## LPC 16:2

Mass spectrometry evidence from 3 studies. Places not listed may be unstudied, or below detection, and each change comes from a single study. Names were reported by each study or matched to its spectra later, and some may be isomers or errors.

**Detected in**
- root (Brassica rapa)	1 study
- young adult (Caenorhabditis elegans)	1 study
- blood serum (Homo sapiens)	1 study